# Root triacylglycerols in Arabidopsis bzip60 mutant versus wild type on tunicamycin

Seedlings of wild-type Arabidopsis (Col-0) and the bzip60-3 mutant were grown for 14 days in vitro on medium containing 100 ng/ml tunicamycin, and roots were harvested separately for untargeted lipid profiling. Tunicamycin blocks N-linked glycosylation in the endoplasmic reticulum and causes chronic ER stress. bZIP60 is a membrane-anchored transcription factor whose mRNA is spliced by IRE1 during the unfolded protein response; the spliced form moves to the nucleus to switch on ER stress genes.

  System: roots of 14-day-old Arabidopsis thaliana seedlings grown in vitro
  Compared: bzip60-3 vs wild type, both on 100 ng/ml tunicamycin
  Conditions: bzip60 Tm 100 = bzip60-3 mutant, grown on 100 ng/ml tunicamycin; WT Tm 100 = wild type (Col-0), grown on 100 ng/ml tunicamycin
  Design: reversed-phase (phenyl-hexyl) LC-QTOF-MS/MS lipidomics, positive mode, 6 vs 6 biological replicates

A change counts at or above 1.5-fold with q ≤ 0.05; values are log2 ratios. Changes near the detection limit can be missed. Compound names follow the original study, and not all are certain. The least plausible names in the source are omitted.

Of 97 compounds compared, none was higher and 5 lower in “bzip60 Tm 100” than in “WT Tm 100”.

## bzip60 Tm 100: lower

| Metabolite | Log2 fold change | Replicates agreeing |
| --- | --- | --- |
| TG 16:0_18:1_18:2 | -0.8 | 6/6 |
| TG 18:2_18:2_20:0 | -0.8 | 6/6 |
| DG 18:0_18:1 | -0.8 | 6/6 |
| TG 18:0_18:1_18:1 | -0.7 | 6/6 |
| TG 18:1_18:1_18:2 | -0.6 | 6/6 |

All the lower species are neutral glycerolipids, four triacylglycerols (storage lipids) and one diacylglycerol, mostly carrying C18 chains, and none differs by more than about two-fold. The same direction is seen in mutant roots at the lower tunicamycin dose.